== Lipid mediators in bronchoalveolar lavage fluid of C57BL/6 mice 11 days after low-dose influenza A PR8 infection versus mock ==

C57BL/6 mice were infected in the airways with 200 plaque-forming units of A/Puerto Rico/8/34 (PR8), a mouse-adapted H1N1 influenza A strain that causes severe pneumonia in mice. Controls received PBS. Lung lavage fluid collected 11 days after infection was analysed by targeted LC-MS/MS for free fatty acids and the oxygenated mediators made from them by cyclooxygenase, lipoxygenase and cytochrome P450 pathways.

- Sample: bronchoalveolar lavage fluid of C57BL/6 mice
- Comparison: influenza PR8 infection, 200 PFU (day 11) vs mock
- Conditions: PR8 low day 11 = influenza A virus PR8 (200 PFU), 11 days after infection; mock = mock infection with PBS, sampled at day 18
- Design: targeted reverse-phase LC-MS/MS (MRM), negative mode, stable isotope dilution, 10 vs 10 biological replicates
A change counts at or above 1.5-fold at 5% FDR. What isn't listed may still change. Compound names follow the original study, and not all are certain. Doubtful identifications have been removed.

Of 51 compounds tested, 8 were higher and 1 lower in “PR8 low day 11” than in “mock”.

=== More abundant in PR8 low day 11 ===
- 13-HOTrE	6.3x, 10/10 agree
- tetranor-12R-HETE	5.2x, 10/10 agree
- Adrenic acid	3.7x, 10/10 agree
- 19,20-DiHDPA	3.4x, 10/10 agree
- 13-HODE	2.8x, 10/10 agree
- 9-HOTrE	2.6x, 10/10 agree
- 12,13-DiHOME	2x, 10/10 agree
- Arachidonic acid	1.9x, 10/10 agree

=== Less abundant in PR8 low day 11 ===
- LTB4	16x, 10/10 agree

Half of the higher rows derive from 18-carbon fatty acids: the alpha-linolenic acid products 13-HOTrE and 9-HOTrE and the linoleic acid products 13-HODE and 12,13-DiHOME. Free arachidonic and adrenic acid and tetranor-12-HETE, a chain-shortened breakdown product of 12-HETE, are also raised. LTB4 is lower than in mock animals, which were sampled only at day 18.